Polar metabolite time course over four days of mouse CD8+ T cell activation in vitro (HILIC negative mode)

Splenic CD8+ T cells from C57BL/6J mice were activated with plate-bound anti-CD3, which mimics T cell receptor engagement, and soluble anti-CD28, which supplies costimulation, together with IL-2. After 48 h the antibodies were withdrawn and cells were replated in fresh medium with IL-2 alone. A fixed number of cells was sampled every 12 h up to 96 h.

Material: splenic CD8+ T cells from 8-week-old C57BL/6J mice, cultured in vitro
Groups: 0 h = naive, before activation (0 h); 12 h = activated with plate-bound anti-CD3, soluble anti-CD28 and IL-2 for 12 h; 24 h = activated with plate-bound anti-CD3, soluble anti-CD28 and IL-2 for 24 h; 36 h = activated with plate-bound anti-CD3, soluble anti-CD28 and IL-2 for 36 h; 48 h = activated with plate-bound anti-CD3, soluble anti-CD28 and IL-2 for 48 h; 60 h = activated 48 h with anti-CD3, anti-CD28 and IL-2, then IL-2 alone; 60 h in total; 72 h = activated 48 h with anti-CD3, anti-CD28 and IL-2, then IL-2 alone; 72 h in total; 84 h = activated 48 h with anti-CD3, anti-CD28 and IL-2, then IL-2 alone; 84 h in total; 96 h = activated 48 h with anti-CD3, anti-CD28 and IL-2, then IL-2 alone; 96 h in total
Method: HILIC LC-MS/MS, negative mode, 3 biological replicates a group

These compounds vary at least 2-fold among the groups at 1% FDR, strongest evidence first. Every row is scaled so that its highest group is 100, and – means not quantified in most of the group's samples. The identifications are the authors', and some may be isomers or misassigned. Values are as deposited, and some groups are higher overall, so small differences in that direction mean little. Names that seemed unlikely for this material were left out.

molecule	0 h	12 h	24 h	36 h	48 h	60 h	72 h	84 h	96 h
Aspartic acid	62	60	100	40	36	12	6	17	11
Inosine	6	5	7	51	100	34	12	30	15
Proline	9	10	17	44	100	27	23	22	19
Orotidine	9	28	100	80	78	44	22	34	33
Glutathione	4	42	100	90	85	38	23	57	30
Pantothenic acid	19	60	100	78	50	30	15	25	21
Glutamic acid	29	76	90	90	100	48	13	41	24
Lactic acid	19	25	33	73	100	72	61	50	73
Threonic acid	100	38	35	26	33	25	13	10	24
Malic acid	13	44	53	83	100	38	21	29	15
4-Hydroxyproline	19	25	54	65	100	27	18	26	25
Xanthosine	29	21	44	86	100	81	28	35	32
N-Acetylserine	6	12	41	81	100	48	35	22	33
Pseudouridine	34	34	34	47	81	60	63	65	100
N-Glycolylneuraminic acid	42	40	77	58	100	39	22	33	40
Uracil	43	37	40	69	77	75	64	100	80
Cholesterol sulfate	90	35	69	76	100	77	51	84	40

Many metabolites, including glutathione, glutamic acid, malic acid, proline and inosine, peak between 24 and 48 h and fall once the stimuli are removed. Lactic acid rises through 48 h and stays elevated afterwards, whereas threonic acid is highest in naive cells. Activated cells grow into larger blasts, so equal cell numbers carry more material at later times.